== Thr-Glu ==

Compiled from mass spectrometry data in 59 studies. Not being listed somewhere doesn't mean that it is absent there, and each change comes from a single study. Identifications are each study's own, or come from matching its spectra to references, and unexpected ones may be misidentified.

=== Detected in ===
feces (Mus musculus) — 8 studies
feces (Homo sapiens) — 6 studies
blood plasma (Homo sapiens) — 2 studies
blood serum (Homo sapiens) — 2 studies
saliva (Homo sapiens) — 2 studies
colon (Mus musculus) — 2 studies
colon contents (Mus musculus) — 2 studies
intestinal contents (Acrossocheilus fasciatus) — 1 study
salivary gland (Aedes aegypti) — 1 study
cultured cells (Alexandrium pacificum) — 1 study
hemolymph (Apis mellifera) — 1 study
midgut (Bombyx mori) — 1 study
liver (Bos grunniens) — 1 study
feces (Bos taurus) — 1 study
antler tip mesenchyme (Cervus nippon) — 1 study
sperm (Crassostrea gigas) — 1 study
oocytes (Crassostrea gigas) — 1 study
hindgut (Cyprinus carpio) — 1 study
hindgut (Cyprinus carpio with Aeromonas hydrophila) — 1 study
larva (Danio rerio) — 1 study
brain (Eleutheronema tetradactylum) — 1 study
intestine (Eleutheronema tetradactylum) — 1 study
liver (Eleutheronema tetradactylum) — 1 study
cecal contents (Gallus gallus) — 1 study
jejunal contents (Gallus gallus) — 1 study
colorectum (Homo sapiens) — 1 study
colon (Macaca fascicularis) — 1 study
tumor-associated macrophages (Mus musculus) — 1 study
blood serum (Mus musculus) — 1 study
feces (Mus musculus with Saccharomyces boulardii) — 1 study
intestine (Mus musculus) — 1 study
liver (Mus musculus) — 1 study
intestinal contents (Mus musculus) — 1 study
intestinal contents (Mus musculus with Escherichia coli) — 1 study
longissimus dorsi muscle (Ovis aries) — 1 study
gill (Penaeus vannamei) — 1 study
colon (Rattus norvegicus) — 1 study
cecal contents (Rattus norvegicus) — 1 study
cultured cells (Salmonella enterica) — 1 study
intestine (Seriola dumerili) — 1 study
intestinal contents (Siniperca chuatsi) — 1 study

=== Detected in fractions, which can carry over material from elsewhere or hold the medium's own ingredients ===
cell suspension culture, soluble fraction (Arabidopsis thaliana) — 1 study
cultured cells, culture medium (Enterococcus faecium) — 1 study
cultured cells, culture medium (Lacticaseibacillus rhamnosus) — 1 study
cultured cells, culture medium (Limosilactobacillus fermentum) — 1 study

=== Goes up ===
uric acid (6400 µmol/L, 48 h) vs MRS medium alone [conditioned MRS medium of Lacticaseibacillus rhamnosus M2b cultures]: 3× (n=6)

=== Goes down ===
DSS-induced colitis vs healthy [colonic contents of male C57BL/6 mice]: 1.6× (n=8)